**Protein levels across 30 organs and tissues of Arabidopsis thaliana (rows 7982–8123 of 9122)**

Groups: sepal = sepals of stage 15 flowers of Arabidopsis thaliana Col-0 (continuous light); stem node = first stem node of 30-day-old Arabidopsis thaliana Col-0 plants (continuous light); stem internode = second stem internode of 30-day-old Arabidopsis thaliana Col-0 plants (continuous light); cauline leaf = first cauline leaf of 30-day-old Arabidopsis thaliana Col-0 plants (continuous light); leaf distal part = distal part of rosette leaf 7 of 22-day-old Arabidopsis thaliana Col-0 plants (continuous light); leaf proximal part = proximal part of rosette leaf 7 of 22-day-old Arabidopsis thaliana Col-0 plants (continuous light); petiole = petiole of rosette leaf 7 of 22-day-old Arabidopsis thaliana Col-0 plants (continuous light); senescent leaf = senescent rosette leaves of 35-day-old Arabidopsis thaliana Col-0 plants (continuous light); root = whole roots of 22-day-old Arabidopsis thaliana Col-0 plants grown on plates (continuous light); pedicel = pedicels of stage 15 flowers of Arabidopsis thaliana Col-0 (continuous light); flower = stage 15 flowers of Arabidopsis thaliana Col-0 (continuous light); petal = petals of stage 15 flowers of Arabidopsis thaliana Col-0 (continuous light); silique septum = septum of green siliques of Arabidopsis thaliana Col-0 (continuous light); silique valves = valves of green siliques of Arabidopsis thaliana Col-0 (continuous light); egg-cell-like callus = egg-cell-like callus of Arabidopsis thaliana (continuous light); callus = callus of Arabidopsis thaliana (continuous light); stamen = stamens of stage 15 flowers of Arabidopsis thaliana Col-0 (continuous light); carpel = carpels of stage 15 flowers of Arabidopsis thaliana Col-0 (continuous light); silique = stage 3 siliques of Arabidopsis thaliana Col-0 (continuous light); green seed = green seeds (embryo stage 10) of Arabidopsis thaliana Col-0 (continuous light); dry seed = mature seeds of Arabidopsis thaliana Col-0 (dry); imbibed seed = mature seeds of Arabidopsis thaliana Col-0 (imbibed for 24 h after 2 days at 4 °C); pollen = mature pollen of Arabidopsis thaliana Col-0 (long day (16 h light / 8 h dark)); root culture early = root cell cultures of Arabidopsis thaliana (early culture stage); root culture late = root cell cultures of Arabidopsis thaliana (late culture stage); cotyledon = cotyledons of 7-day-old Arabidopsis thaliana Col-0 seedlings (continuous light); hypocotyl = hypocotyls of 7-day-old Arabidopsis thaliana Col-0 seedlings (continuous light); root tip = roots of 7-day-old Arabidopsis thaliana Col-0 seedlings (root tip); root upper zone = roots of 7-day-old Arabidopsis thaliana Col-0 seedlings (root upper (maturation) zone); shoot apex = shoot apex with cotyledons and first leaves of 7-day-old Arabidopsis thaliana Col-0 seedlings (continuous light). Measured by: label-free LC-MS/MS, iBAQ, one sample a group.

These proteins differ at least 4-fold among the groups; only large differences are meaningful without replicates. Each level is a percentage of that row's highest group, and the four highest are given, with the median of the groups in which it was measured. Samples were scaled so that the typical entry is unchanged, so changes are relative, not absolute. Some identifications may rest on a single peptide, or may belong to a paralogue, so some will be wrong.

| gene | description | levels |
| --- | --- | --- |
| UGT80B1 | Sterol 3-beta-glucosyltransferase UGT80B1 | cotyledon (100), silique valves (91), petal (76), stamen (66), median of 30 (31) |
| At5g07960 | Protein Asterix | pollen (100), pedicel (84), green seed (38), silique (26), median of 25 (12) |
| BHLH71 | Transcription factor bHLH71 | cauline leaf (100), silique valves (32), silique septum (18), stamen (4), median of 11 (2) |
| SUC4 | Sucrose transport protein SUC4 | dry seed (100), green seed (80), imbibed seed (79), callus (78), median of 29 (26) |
| ASHR2 | Histone-lysine N-methyltransferase ASHR2 | root culture early (100), pollen (93), callus (64), egg-cell-like callus (58), median of 30 (18) |
| PDLP2 | Plasmodesmata-located protein 2 | petal (100), leaf proximal part (88), stamen (78), cotyledon (76), median of 30 (40) |
| NHX1 | Sodium/hydrogen exchanger 1 | silique valves (100), cauline leaf (73), pollen (60), stem internode (56), median of 30 (23) |
| At5g65250 | Transmembrane protein | senescent leaf (100), cotyledon (98), cauline leaf (91), leaf proximal part (90), median of 30 (40) |
| AIG2LD | AIG2-like protein D | senescent leaf (100), sepal (95), pollen (89), leaf distal part (86), median of 30 (34) |
| At2g42975 | (thale cress) hypothetical protein | cotyledon (100), cauline leaf (78), imbibed seed (76), green seed (68), median of 25 (14) |
| RD22 | BURP domain protein RD22 | stem node (100), stem internode (62), petal (35), leaf proximal part (26), median of 29 (8) |
| GCL2 | LanC-like protein GCL2 | imbibed seed (100), dry seed (89), senescent leaf (5), green seed (4), median of 28 (1) |
| SULTR1;3 | Sulfate transporter 1.3 | pollen (100), stamen (18), dry seed (5), leaf distal part (3), median of 14 (1) |
| At1g43900 | Probable protein phosphatase 2C 11 | pollen (100), root culture early (86), egg-cell-like callus (85), silique (77), median of 30 (36) |
| 5FCL | 5-formyltetrahydrofolate cyclo-ligase, mitochondrial | pollen (100), sepal (91), egg-cell-like callus (89), dry seed (89), median of 30 (41) |
| NRPD3B | DNA-directed RNA polymerases IV and V subunit 3B | egg-cell-like callus (100), carpel (49), silique (37), green seed (30), median of 22 (2) |
| GALT5 | Hydroxyproline O-galactosyltransferase GALT5 | pollen (100), stamen (14), silique (13), stem internode (12), median of 30 (6) |
| ARPC3 | Actin-related protein 2/3 complex subunit 3 | stem internode (100), root upper zone (72), silique valves (53), pollen (35), median of 29 (8) |
| HVA22K | HVA22-like protein k | pollen (100), dry seed (58), imbibed seed (46), sepal (30), median of 30 (15) |
| MED22B | Mediator of RNA polymerase II transcription subunit 22b | dry seed (100), imbibed seed (24), silique (24), callus (21), median of 30 (9) |
| At3g12870 | Transmembrane protein | pollen (100), root culture early (6), root culture late (2), root tip (1), median of 6 (1) |
| AT5G63060 |  | silique septum (100), silique valves (47), leaf distal part (39), cotyledon (35), median of 29 (8) |
| IWS1 | Protein IWS1 homolog 1 | root culture late (100), egg-cell-like callus (87), carpel (83), root culture early (76), median of 30 (44) |
| KINUA | Kinesin-like protein KIN-UA | stem internode (100), stem node (99), pedicel (72), carpel (67), median of 30 (21) |
| At1g27700 | AT1G27700 protein | pollen (100), stamen (21), pedicel (18), sepal (11), median of 26 (2) |
| ALG11 | GDP-Man:Man(3)GlcNAc(2)-PP-Dol alpha-1,2-mannosyltransferase | pollen (100), root culture early (65), callus (61), root culture late (49), median of 30 (23) |
| At5g59050 | G patch domain protein | imbibed seed (100), dry seed (50), green seed (2), silique (<1), median of 11 (<1) |
| CAN2 | Staphylococcal-like nuclease CAN2 | stem internode (100), stem node (88), silique valves (31), root culture late (27), median of 30 (11) |
| At1g51990 | O-methyltransferase family protein | pollen (100), dry seed (58), root culture early (41), stamen (27), median of 27 (8) |
| TMKL1 | Putative kinase-like protein TMKL1 | egg-cell-like callus (100), root culture late (65), callus (50), root (40), median of 30 (6) |
| At5g51220 | Uncharacterized protein At5g51220 | root culture late (100), egg-cell-like callus (76), root culture early (59), root tip (49), median of 30 (19) |
| AT1G34350 |  | root culture late (100), pollen (70), cauline leaf (64), sepal (62), median of 24 (29) |
| PRA1A1 | PRA1 family protein A1 | root culture late (100), callus (80), petal (76), silique valves (67), median of 28 (15) |
| AT3G17150 |  | silique (100), carpel (82), flower (24), silique septum (6), median of 9 (2) |
| At2g21590 | Probable glucose-1-phosphate adenylyltransferase large subunit, chloroplastic | pollen (100), stamen (94), silique (87), carpel (82), median of 30 (22) |
| At3g16230 | AT3G16230 protein | cotyledon (100), callus (74), cauline leaf (69), dry seed (69), median of 30 (35) |
| UBA1A | UBP1-associated proteins 1A | root culture late (100), root culture early (35), pedicel (29), leaf proximal part (29), median of 30 (17) |
| At4g10110 | At4g10100 | petiole (100), shoot apex (47), silique septum (36), leaf proximal part (26), median of 30 (12) |
| CKS1 | Cyclin-dependent kinases regulatory subunit 1 | stem internode (100), root tip (95), pedicel (93), leaf proximal part (89), median of 30 (44) |
| NADK2 | NAD kinase 2, chloroplastic | cotyledon (100), cauline leaf (96), leaf proximal part (69), sepal (64), median of 30 (21) |
| COX11 | Cytochrome c oxidase assembly protein COX11, mitochondrial | pollen (100), dry seed (92), silique septum (78), egg-cell-like callus (61), median of 30 (37) |
| At3g59040 | Pentatricopeptide repeat-containing protein At3g59040 | shoot apex (100), cotyledon (59), hypocotyl (41), leaf distal part (37), median of 29 (2) |
| MYOB5 | Probable myosin-binding protein 5 | pollen (100), stamen (14), cauline leaf (7), egg-cell-like callus (4), median of 20 (<1) |
| HMG1 | 3-hydroxy-3-methylglutaryl-coenzyme A reductase 1 | stamen (100), root tip (42), silique (35), root upper zone (29), median of 30 (6) |
| At3g17365 | S-adenosyl-L-methionine-dependent methyltransferases superfamily protein | dry seed (100), pollen (60), callus (51), senescent leaf (50), median of 30 (18) |
| SEC5B | Exocyst complex component SEC5B | pollen (100), stamen (29), stem internode (26), egg-cell-like callus (25), median of 30 (13) |
| PIN3 | Auxin efflux carrier component 3 | pedicel (100), petal (96), stamen (83), leaf proximal part (60), median of 28 (19) |
| At3g24190 | AT3g24190/MUJ8_17 | sepal (100), cotyledon (93), senescent leaf (67), cauline leaf (59), median of 30 (13) |
| At3g02510 | Regulator of chromosome condensation (RCC1) family protein | silique valves (100), silique septum (74), senescent leaf (71), hypocotyl (66), median of 30 (28) |
| At5g53180 | Polypyrimidine tract-binding protein homolog 2 | egg-cell-like callus (100), imbibed seed (96), pollen (93), root culture early (76), median of 30 (51) |
| SIA1 | Sialyltransferase-like protein 1 | green seed (100), pollen (86), stem internode (70), petiole (65), median of 30 (34) |
| FAO1 | Long-chain-alcohol oxidase FAO1 | imbibed seed (100), dry seed (81), carpel (9), stamen (3), median of 17 (<1) |
| At1g17540 | RING-type E3 ubiquitin transferase | pollen (100), stamen (15), green seed (5), flower (3), median of 20 (<1) |
| ARP | DNA-(apurinic or apyrimidinic site) endonuclease, chloroplastic | root culture late (100), root culture early (87), callus (52), egg-cell-like callus (43), median of 30 (14) |
| At3g16150 | Probable isoaspartyl peptidase/L-asparaginase 2 | silique (100), root culture early (56), carpel (45), pedicel (24), median of 26 (3) |
| At2g38500 | (thale cress) hypothetical protein | pollen (100), stamen (9), senescent leaf (2), flower (2), median of 13 (<1) |
| HPAT2 | Hydroxyproline O-arabinosyltransferase 2 | silique septum (100), root tip (64), root upper zone (37), root (35), median of 24 (<1) |
| PAT08 | Protein S-acyltransferase 8 | imbibed seed (100), petal (37), senescent leaf (35), stem node (35), median of 30 (19) |
| At4g36190 | At4g36190 | silique valves (100), senescent leaf (38), silique septum (36), sepal (36), median of 30 (11) |
| BARD1 | BRCA1-associated RING domain protein 1 | silique valves (100), sepal (72), root culture early (2), root tip (<1), median of 17 (<1) |
| ATG8H | Autophagy-related protein 8h | imbibed seed (100), pollen (83), dry seed (76), stamen (71), median of 23 (6) |
| FDM1 | Factor of DNA methylation 1 | root culture early (100), root culture late (98), green seed (79), egg-cell-like callus (69), median of 30 (20) |
| IPK | Isopentenyl phosphate kinase | pollen (100), callus (79), root (77), stamen (72), median of 30 (52) |
| RZ1B | Glycine-rich RNA-binding protein RZ1B | egg-cell-like callus (100), root culture early (74), callus (64), root culture late (44), median of 30 (15) |
| At2g18245 | Alpha/beta-Hydrolases superfamily protein | pollen (100), root culture late (42), sepal (41), egg-cell-like callus (40), median of 30 (21) |
| MAD1 | Mitotic spindle checkpoint protein MAD1 | petal (100), root culture early (77), egg-cell-like callus (70), root culture late (57), median of 30 (21) |
| RH57 | DEAD-box ATP-dependent RNA helicase 57 | root culture early (100), callus (43), root tip (42), egg-cell-like callus (39), median of 30 (4) |
| At1g52270 | Uncharacterized protein F19K6.11 | silique valves (100), sepal (58), flower (56), stamen (54), median of 15 (32) |
| CML17 | Probable calcium-binding protein CML17 | pollen (100), dry seed (54), stamen (17), petal (4), median of 14 (3) |
| GCP3 | Gamma-tubulin complex component 3 | egg-cell-like callus (100), root culture late (65), root culture early (52), carpel (38), median of 30 (21) |
| ANX2 | Receptor-like protein kinase ANXUR2 | pollen (100), leaf distal part (33), leaf proximal part (30), stamen (20), median of 17 (2) |
| At5g09270 | (thale cress) hypothetical protein | dry seed (100), egg-cell-like callus (63), root culture early (61), root culture late (56), median of 29 (21) |
| DRM1 | Dormancy-associated protein 1 | dry seed (100), imbibed seed (43), stem internode (33), callus (31), median of 26 (8) |
| NPF1.1 | Protein NRT1/ PTR FAMILY 1.1 | pedicel (100), silique (53), stem internode (44), stamen (42), median of 28 (9) |
| RTM1 | Protein RESTRICTED TEV MOVEMENT 1 | stem node (100), silique septum (93), senescent leaf (59), stem internode (50), median of 26 (16) |
| ETG1 | Mini-chromosome maintenance complex-binding protein | egg-cell-like callus (100), root culture early (93), root culture late (76), callus (55), median of 30 (14) |
| DSPTP1 | Dual specificity protein phosphatase 1 | pollen (100), stamen (11), dry seed (4), stem node (2), median of 17 (<1) |
| At1g68730 | DNL-type domain-containing protein | cotyledon (100), leaf proximal part (89), leaf distal part (75), shoot apex (74), median of 29 (14) |
| PEX5 | Peroxisome biogenesis protein 5 | cotyledon (100), leaf proximal part (82), shoot apex (76), imbibed seed (66), median of 30 (46) |
| At3g27230 | At3g27230 | silique (100), pedicel (98), carpel (94), root culture early (92), median of 30 (53) |
| PLC4 | Phosphoinositide phospholipase C 4 | pollen (100), shoot apex (26), stamen (24), petiole (23), median of 29 (7) |
| GPAT8 | Probable glycerol-3-phosphate acyltransferase 8 | cotyledon (100), shoot apex (99), pedicel (82), silique (77), median of 29 (16) |
| MINE1 | Cell division topological specificity factor homolog, chloroplastic | cotyledon (100), shoot apex (80), leaf distal part (67), leaf proximal part (48), median of 30 (25) |
| At1g14310 | F14L17.7 protein | root culture late (100), petiole (63), imbibed seed (56), cotyledon (55), median of 30 (25) |
| At4g21570 | Organic solute transporter ostalpha protein (DUF300) | root culture late (100), root culture early (97), pollen (93), senescent leaf (92), median of 29 (34) |
| UGT76D1 | UDP-glycosyltransferase 76D1 | pollen (100), root (18), root upper zone (13), root tip (8), median of 22 (<1) |
| At2g33180 | (thale cress) hypothetical protein | leaf distal part (100), shoot apex (94), leaf proximal part (53), cotyledon (48), median of 20 (6) |
| SPP3A | Probable sucrose-phosphatase 3a | root tip (100), root culture late (76), imbibed seed (31), root culture early (31), median of 30 (9) |
| At2g26680 | Expressed protein | pollen (100), green seed (40), carpel (40), silique (36), median of 30 (22) |
| At5g26760 | Putative RNA polymerase II subunit B1 CTD phosphatase RPAP2 homolog | root culture early (100), egg-cell-like callus (91), root culture late (46), callus (35), median of 30 (13) |
| FAO4B | Long-chain-alcohol oxidase FAO4B | senescent leaf (100), silique septum (63), silique valves (47), stem node (46), median of 30 (20) |
| QSOX1 | Sulfhydryl oxidase 1 | pollen (100), root upper zone (45), stem node (41), green seed (40), median of 30 (21) |
| At1g32928 | Avr9/Cf-9 rapidly elicited protein | pollen (100), petal (30), egg-cell-like callus (19), stem internode (18), median of 26 (11) |
| At4g22517 | Bifunctional inhibitor/lipid-transfer protein/seed storage 2S albumin superfamily protein | shoot apex (100), pollen (8), petiole (4), hypocotyl (3), median of 5 (4) |
| At4g01650 | Polyketide cyclase / dehydrase and lipid transport protein | leaf proximal part (100), cauline leaf (71), senescent leaf (61), leaf distal part (59), median of 30 (16) |
| ARID6 | AT-rich interactive domain-containing protein 6 | root culture late (100), root culture early (62), green seed (58), silique valves (54), median of 30 (15) |
| AT3G15480 |  | pedicel (100), stem node (84), petal (68), silique (65), median of 27 (26) |
| At1g31830 | Probable polyamine transporter At1g31830 | silique valves (100), green seed (86), silique septum (80), dry seed (80), median of 30 (20) |
| BIR2 | Inactive LRR receptor-like serine/threonine-protein kinase BIR2 | silique valves (100), cauline leaf (89), silique septum (76), leaf proximal part (75), median of 30 (36) |
| CPK4 | Calcium-dependent protein kinase 4 | pollen (100), egg-cell-like callus (57), cotyledon (49), imbibed seed (46), median of 30 (21) |
| At3g62140 | FAM192A/Fyv6 N-terminal domain-containing protein | root culture early (100), root culture late (68), callus (68), egg-cell-like callus (66), median of 30 (26) |
| At3g47610 | (thale cress) hypothetical protein | pollen (100), egg-cell-like callus (51), cauline leaf (44), root upper zone (38), median of 30 (25) |
| SWEET17 | Bidirectional sugar transporter SWEET17 | hypocotyl (100), petiole (50), leaf distal part (41), stem internode (40), median of 24 (18) |
| PER28 | Peroxidase 28 | carpel (100), silique septum (88), flower (56), silique (53), median of 18 (1) |
| At1g75980 | Single hybrid motif superfamily protein | root culture early (100), root culture late (69), carpel (63), root (61), median of 30 (27) |
| CCB2 | Protein COFACTOR ASSEMBLY OF COMPLEX C SUBUNIT B CCB2, chloroplastic | cauline leaf (100), cotyledon (85), shoot apex (52), leaf proximal part (50), median of 30 (9) |
| At1g74300 | Alpha/beta-Hydrolases superfamily protein | stamen (100), dry seed (92), green seed (66), imbibed seed (53), median of 29 (10) |
| At5g37520 | Neprosin PEP catalytic domain-containing protein | green seed (100), imbibed seed (19), cotyledon (2), cauline leaf (2), median of 7 (2) |
| At3g01160 | Pre-rRNA-processing ESF1-like protein | root culture early (100), root culture late (50), egg-cell-like callus (50), root tip (47), median of 30 (6) |
| At2g41520 | Uncharacterized protein At2g41520 | root culture early (100), egg-cell-like callus (10), carpel (7), root tip (7), median of 30 (2) |
| At5g14720 | Uncharacterized protein At5g14720 | stem internode (100), stem node (76), cauline leaf (72), root culture late (72), median of 30 (48) |
| At1g72170 | MICOS complex subunit Mic10 | pollen (100), dry seed (79), egg-cell-like callus (72), senescent leaf (63), median of 30 (24) |
| MAP2A | Methionine aminopeptidase 2A | green seed (100), callus (32), root culture late (25), root culture early (23), median of 26 (14) |
| At5g12240 | Uncharacterized protein | imbibed seed (100), root culture early (95), root culture late (62), silique (57), median of 30 (40) |
| At2g38090 | Duplicated homeodomain-like superfamily protein | stamen (100), sepal (84), root (78), stem node (47), median of 22 (30) |
| TOC132 | Translocase of chloroplast 132, chloroplastic | pollen (100), egg-cell-like callus (95), callus (89), root tip (83), median of 30 (49) |
| SMC2-1 | Structural maintenance of chromosomes protein 2-1 | root culture early (100), egg-cell-like callus (59), root tip (44), carpel (42), median of 30 (8) |
| At1g47470 | ECA1 gametogenesis family protein (DUF784) | carpel (100), flower (85), silique (71), silique septum (6), median of 16 (2) |
| CRK32 | Putative cysteine-rich receptor-like protein kinase 32 | dry seed (100), cauline leaf (<1), root culture early (<1), pedicel (<1) |
| At4g15380 | Uncharacterized protein | imbibed seed (100), green seed (25), dry seed (21), root (20), median of 17 (<1) |
| ATMAP4K |  | pollen (100), leaf proximal part (66), leaf distal part (58), imbibed seed (51), median of 30 (23) |
| RNC1 | Ribonuclease III domain-containing protein RNC1, chloroplastic | shoot apex (100), leaf proximal part (74), pedicel (64), cotyledon (57), median of 30 (5) |
| At2g24990 | Serine/threonine-protein kinase RIO1 | pollen (100), root culture early (79), root culture late (41), root tip (21), median of 30 (6) |
| RH12 | DEAD-box ATP-dependent RNA helicase 12 | egg-cell-like callus (100), silique septum (82), root tip (69), imbibed seed (64), median of 30 (42) |
| At5g63670 | Transcription elongation factor SPT4 homolog 2 | root culture early (100), egg-cell-like callus (93), root culture late (80), carpel (77), median of 30 (30) |
| AHP3 | Histidine-containing phosphotransfer protein 3 | root culture early (100), root tip (80), root culture late (72), root (50), median of 30 (31) |
| MEE4 | NADH dehydrogenase [ubiquinone] 1 alpha subcomplex subunit 13-A | pollen (100), petal (54), stamen (22), stem internode (15), median of 23 (3) |
| At5g50840 | Alpha-taxilin-like protein | pollen (100), carpel (83), silique (75), root culture early (64), median of 30 (27) |
| GNAT5 | GCN5-related N-acetyltransferase 5, chloroplastic | cotyledon (100), cauline leaf (97), leaf distal part (60), shoot apex (59), median of 29 (15) |
| MAG2 | RINT1-like protein MAG2 | pollen (100), stamen (28), leaf distal part (26), leaf proximal part (25), median of 30 (13) |
| KIN5A | Kinesin-like protein KIN-5A | pollen (100), root culture early (27), stamen (10), carpel (5), median of 30 (2) |
| AT4G16960 |  | pollen (100), stamen (11), senescent leaf (2), imbibed seed (1), median of 14 (<1) |
| VRN1 | B3 domain-containing transcription factor VRN1 | callus (100), root culture late (95), silique septum (78), silique valves (74), median of 29 (42) |
| At1g75140 | Uncharacterized membrane protein At1g75140 | pollen (100), senescent leaf (82), root tip (54), dry seed (45), median of 30 (27) |
| At2g39270 | Probable adenylate kinase 6, chloroplastic | pollen (100), sepal (90), petal (80), silique valves (78), median of 30 (32) |
| ZIP11 | Zinc transporter 11 | senescent leaf (100), leaf proximal part (69), cotyledon (62), leaf distal part (58), median of 27 (13) |
| At4g32960 | BRISC and BRCA1-A complex member 1 | egg-cell-like callus (100), imbibed seed (81), root culture late (58), callus (58), median of 30 (37) |
| RABA4B | Ras-related protein RABA4b | petiole (100), leaf distal part (99), stem node (81), stem internode (70), median of 30 (34) |
| At3g11000 | DCD (Development and Cell Death) domain protein | egg-cell-like callus (100), carpel (12), flower (5), silique (5), median of 15 (<1) |
| TT9 | Protein TRANSPARENT TESTA 9 | root upper zone (100), pollen (64), stamen (26), cotyledon (20), median of 30 (11) |
| GSTF11 | Glutathione S-transferase F11 | hypocotyl (100), stem node (79), silique septum (74), petiole (42), median of 19 (8) |
| At1g71790 | F-actin-capping protein subunit beta | pollen (100), cotyledon (63), leaf distal part (55), stem internode (53), median of 30 (32) |